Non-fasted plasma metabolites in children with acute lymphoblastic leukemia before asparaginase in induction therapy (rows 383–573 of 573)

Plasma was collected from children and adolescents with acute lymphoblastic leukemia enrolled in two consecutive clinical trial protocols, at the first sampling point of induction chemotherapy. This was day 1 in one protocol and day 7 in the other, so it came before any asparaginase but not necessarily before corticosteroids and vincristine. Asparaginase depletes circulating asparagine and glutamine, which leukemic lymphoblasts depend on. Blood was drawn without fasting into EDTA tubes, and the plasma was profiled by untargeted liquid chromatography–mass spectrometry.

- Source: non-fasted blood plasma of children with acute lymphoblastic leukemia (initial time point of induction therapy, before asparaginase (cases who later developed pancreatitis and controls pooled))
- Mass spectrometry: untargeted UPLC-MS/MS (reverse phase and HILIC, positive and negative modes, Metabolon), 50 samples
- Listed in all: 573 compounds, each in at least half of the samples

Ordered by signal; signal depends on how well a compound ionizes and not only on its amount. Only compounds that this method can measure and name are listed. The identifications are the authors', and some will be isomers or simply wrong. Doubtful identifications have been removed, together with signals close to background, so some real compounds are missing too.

383. Glycodeoxycholic acid 3-sulfate  found in 29 of 50
384. beta-Citrylglutamic acid
385. Catechol sulfate  found in 48 of 50
386. 3-Hydroxymyristic acid
387. 2,3-Dihydroxyisovaleric acid  found in 45 of 50
388. Hypotaurine  found in 39 of 50
389. Heme
390. 3-Hydroxydecanoic acid  found in 49 of 50
391. Sphinganine 1-phosphate  found in 49 of 50
392. 3-Methylglutaric acid or 2-Methylglutaric acid  found in 45 of 50
393. Xylose  found in 44 of 50
394. CAR 18:1;DC (tentative)
395. Uracil  found in 46 of 50
396. Thyroxine
397. Spermidine  found in 41 of 50
398. CAR 20:3 (tentative)  found in 38 of 50
399. Azelaic acid
400. Adipic acid  found in 46 of 50
401. CAR 17:0 (tentative)
402. Epiandrosterone sulfate  found in 47 of 50
403. 3-Hydroxyoctanoic acid  found in 49 of 50
404. 3-Hydroxyhexanoic acid  found in 49 of 50
405. gamma-Carboxyglutamic acid  found in 45 of 50
406. 4-Vinylphenol sulfate  found in 40 of 50
407. Taurolithocholic acid 3-sulfate  found in 39 of 50
408. Bilirubin (tentative)  found in 43 of 50
409. Stearoyl ethanolamide
410. Glycodeoxycholic acid  found in 30 of 50
411. Arabinose  found in 35 of 50
412. 3-Hydroxydodecanoic acid  found in 46 of 50
413. Perfluorooctanesulfonic acid
414. CAR 3:0;DC  found in 49 of 50
415. 9-Hydroxystearic acid  found in 40 of 50
416. Glutaric acid  found in 46 of 50
417. Androstenediol monosulfate  found in 43 of 50
418. N-Acetylglutamine
419. Cholic acid  found in 41 of 50
420. CAR 20:0 (tentative)  found in 42 of 50
421. Indole-3-propionic acid  found in 40 of 50
422. Sphinganine  found in 49 of 50
423. Tartaric acid  found in 45 of 50
424. gamma-Glutamyl-2-aminobutyric acid  found in 38 of 50
425. Isocitric lactone
426. Sphingadienine  found in 45 of 50
427. gamma-Glu-Phe  found in 49 of 50
428. 5alpha-Pregnane-3beta,20alpha-diol disulfate  found in 30 of 50
429. N6-Carboxymethyllysine  found in 44 of 50
430. Cholest-4-en-3-one  found in 43 of 50
431. N2-Acetylornithine  found in 46 of 50
432. Octadecanedioic acid
433. CAR 24:1 (tentative)  found in 42 of 50
434. Kynurenic acid
435. Perfluorooctanoic acid
436. cis-Aconitic acid  found in 47 of 50
437. Eicosanedioic acid
438. CAR 18:0;DC (tentative)  found in 49 of 50
439. 2-Hydroxyoctanoic acid  found in 48 of 50
440. C-Glycosyltryptophan
441. Pregnenolone sulfate
442. Octadecadienedioic acid (tentative)  found in 47 of 50
443. Carbamoylaspartic acid  found in 48 of 50
444. Hexadecanedioic acid
445. N-Acetylcadaverine  found in 28 of 50
446. N-Acetylvaline
447. 1-Carboxyethylphenylalanine  found in 49 of 50
448. 21-Hydroxypregnenolone disulfate  found in 49 of 50
449. 6-Hydroxyindole sulfate  found in 45 of 50
450. Tetradecanedioic acid  found in 49 of 50
451. Ergothioneine  found in 49 of 50
452. Dihydroorotic acid  found in 36 of 50
453. Dodecanedioic acid  found in 49 of 50
454. Docosahexaenoylcholine  found in 40 of 50
455. Cystathionine  found in 31 of 50
456. Methyl glucopyranoside  found in 46 of 50
457. CAR 9:0  found in 43 of 50
458. FA 12:1;DC (tentative)  found in 47 of 50
459. CAR 20:2 (tentative)  found in 43 of 50
460. 4-Hydroxyglutamic acid  found in 35 of 50
461. Deoxycholic acid  found in 29 of 50
462. Glycohyocholic acid  found in 43 of 50
463. Glycochenodeoxycholic acid glucuronide  found in 33 of 50
464. Cys-Gly  found in 25 of 50
465. Glycerophosphoglycerol  found in 45 of 50
466. Pro-Gly  found in 31 of 50
467. Xanthurenic acid  found in 31 of 50
468. Glycerol 3-phosphate  found in 44 of 50
469. 2-Hydroxynervonic acid (tentative)  found in 49 of 50
470. 2-Aminooctanoic acid  found in 36 of 50
471. Quinolinic acid  found in 32 of 50
472. p-Cresol glucuronide (tentative)  found in 38 of 50
473. FA 16:1;DC (tentative)  found in 46 of 50
474. N-Acetylcarnosine  found in 49 of 50
475. Xanthosine  found in 48 of 50
476. 3-Ureidopropionic acid  found in 49 of 50
477. 5-Hydroxyhexanoic acid  found in 40 of 50
478. Phenylpyruvic acid  found in 46 of 50
479. LPA 18:2 (tentative)  found in 39 of 50
480. Cytidine  found in 48 of 50
481. N6-Carbamoylthreonyladenosine
482. Dihomo-linolenoylcholine  found in 34 of 50
483. gamma-CEHC  found in 49 of 50
484. S-Methylcysteine
485. 6-Oxopiperidine-2-carboxylic acid
486. Guaiacol sulfate  found in 47 of 50
487. N-Acetylphenylalanine
488. 3-Hydroxyhippuric acid  found in 45 of 50
489. N-Acetylaspartylglutamic acid  found in 32 of 50
490. Isovalerylglycine  found in 47 of 50
491. gamma-Glu-Val
492. Phe-Hyp (tentative)  found in 39 of 50
493. Cortisone  found in 46 of 50
494. Anandamide  found in 45 of 50
495. gamma-Glu-Cit (tentative)  found in 28 of 50
496. Hexanoylglutamine  found in 45 of 50
497. Theophylline  found in 33 of 50
498. 4-Ethylphenyl sulfate  found in 43 of 50
499. Guanidoacetic acid  found in 49 of 50
500. Taurodeoxycholic acid 3-sulfate  found in 30 of 50
501. Val-Gly  found in 39 of 50
502. 2-Furoylglycine  found in 40 of 50
503. N6-Methyladenosine  found in 34 of 50
504. CAR 22:0 (tentative)  found in 38 of 50
505. Vanillylmandelic acid
506. 2-Methylguanosine  found in 46 of 50
507. 1-Methylhistidine  found in 45 of 50
508. 12,13-DiHOME  found in 36 of 50
509. Suberic acid  found in 33 of 50
510. N-Acetylleucine
511. Campesterol  found in 34 of 50
512. Isoursodeoxycholic acid  found in 41 of 50
513. 1-Carboxyethylvaline  found in 40 of 50
514. 2,3-Dihydroxy-2-methylbutanoic acid  found in 38 of 50
515. gamma-Glu-Tyr  found in 49 of 50
516. Sumiki's acid  found in 34 of 50
517. Pyridoxal  found in 30 of 50
518. Isobutyrylglycine  found in 37 of 50
519. Metabolonic lactone sulfate  found in 43 of 50
520. o-Cresol sulfate  found in 40 of 50
521. Hyocholic acid  found in 38 of 50
522. Deoxyuridine  found in 40 of 50
523. 8-Methoxykynurenic acid  found in 27 of 50
524. Paraxanthine  found in 34 of 50
525. Sebacic acid  found in 32 of 50
526. 9,10-DiHOME  found in 31 of 50
527. Succinyladenosine  found in 48 of 50
528. Undecanedioic acid  found in 35 of 50
529. N-Acetyltryptophan  found in 47 of 50
530. 5-Hydroxyindoleacetic acid  found in 32 of 50
531. Linoleoyl ethanolamide  found in 39 of 50
532. Indoleacetylcarnitine (tentative)  found in 27 of 50
533. Acisoga  found in 47 of 50
534. Tetradecadienedioic acid (tentative)  found in 36 of 50
535. N-Palmitoylglycine  found in 39 of 50
536. Ethyl alpha-glucopyranoside  found in 33 of 50
537. Propionylglycine  found in 46 of 50
538. Tauroursodeoxycholic acid  found in 30 of 50
539. 3-(3-Amino-3-carboxypropyl)uridine (tentative)  found in 49 of 50
540. Ile-Gly  found in 36 of 50
541. beta-Sitosterol  found in 30 of 50
542. Gentisic acid  found in 41 of 50
543. Tyramine O-sulfate  found in 38 of 50
544. Vanillactic acid  found in 47 of 50
545. 2-Hydroxycaproic acid  found in 25 of 50
546. 2-Aminophenol sulfate  found in 34 of 50
547. N-Acetyltyrosine  found in 35 of 50
548. N-Acetylisoleucine  found in 36 of 50
549. Ursodeoxycholic acid  found in 29 of 50
550. Thymol sulfate  found in 25 of 50
551. 3-Hydroxypyridine sulfate  found in 34 of 50
552. Cysteinesulfinic acid  found in 26 of 50
553. Dopamine 3-O-sulfate  found in 42 of 50
554. S-Adenosylhomocysteine  found in 40 of 50
555. Allothreonine  found in 25 of 50
556. 4-Methoxyphenol sulfate  found in 28 of 50
557. gamma-Glu-Trp  found in 25 of 50
558. Homovanillic acid  found in 30 of 50
559. 1-Carboxyethylleucine  found in 36 of 50
560. 4-Hydroxyphenylpyruvic acid  found in 29 of 50
561. 2'-O-Methyluridine  found in 34 of 50
562. N-Formylanthranilic acid  found in 31 of 50
563. Docosanedioic acid  found in 29 of 50
564. Pantoic acid  found in 27 of 50
565. cAMP  found in 38 of 50
566. 5alpha-Pregnane-3beta,20beta-diol monosulfate  found in 29 of 50
567. Phenylacetylglutamic acid  found in 27 of 50
568. Hexanoylglycine  found in 29 of 50
569. 3-Hydroxysebacic acid  found in 25 of 50
570. 1-Carboxyethylisoleucine  found in 30 of 50
571. 4-Hydroxyphenylacetylglutamine  found in 25 of 50
572. Phenylacetic acid  found in 25 of 50
573. Indole-3-carboxylic acid  found in 27 of 50